Negative-ion lipid profile of neck subcutaneous fat in wild-type Wuzhishan pigs

Subcutaneous fat from the neck was collected from fasted adult female Wuzhishan minipigs with normal APOE and LDLR genes. They served as controls for animals lacking both genes, which are central to lipoprotein uptake and cholesterol balance. Lipids were extracted in MTBE and analysed by C30 reversed-phase LC-MS with negative-ion detection.

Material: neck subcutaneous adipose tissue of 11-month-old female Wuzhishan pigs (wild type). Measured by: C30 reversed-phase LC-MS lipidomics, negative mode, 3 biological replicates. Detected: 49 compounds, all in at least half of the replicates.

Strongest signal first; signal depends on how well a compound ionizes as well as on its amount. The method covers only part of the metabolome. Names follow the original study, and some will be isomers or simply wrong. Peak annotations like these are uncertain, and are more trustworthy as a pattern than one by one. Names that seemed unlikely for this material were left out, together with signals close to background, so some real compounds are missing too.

1. Oleic acid
2. TG 18:0_18:1_18:1
3. Arachidonic acid
4. LPE 20:4
5. Stearic acid
6. Docosapentaenoic acid
7. LPC 18:2
8. FA 20:2
9. Palmitic acid
10. Gondoic acid
11. LPE 18:1
12. DG 18:1_18:1
13. MG 18:0
14. Adrenic acid
15. LPC 18:1
16. MG 16:0
17. PE P-18:1/22:6
18. Cholesterol sulfate
19. DG 18:1_18:2
20. PE P-18:0/20:5
21. DG 16:1_18:1
22. LPC 20:4
23. DG 16:0_18:0
24. DG 18:0_18:1
25. Cer 18:1;O2/23:0
26. Palmitoleic acid
27. PE P-18:0_20:4
28. LPI 20:4
29. Cer 18:1;O2/20:0
30. LPE 22:4
31. DG 18:0_18:0
32. GM3 18:1;O2/16:0
33. PE 16:0_22:6
34. Dihomo-gamma-linolenic acid
35. PE P-18:0/22:6
36. PE P-16:0/16:1
37. HexCer 18:1;O2/16:0
38. LPE 16:0
39. LPC 20:3
40. PS 18:1_22:6
41. Docosahexaenoic acid
42. LPC 16:1
43. FA 24:1
44. LPE 16:1
45. LPE 22:6
46. LPC 22:5
47. Myristic acid
48. Behenic acid
49. Palmitoylethanolamide

Oleic acid is by far the strongest signal, with a stearoyl-dioleoyl triacylglycerol, arachidonic acid and lysophosphatidylethanolamine 20:4 next. Free fatty acids ionize readily in this mode and may partly reflect lipolysis of stored triacylglycerol, so their signal should not be read as tissue content. Ceramides are minor signals here.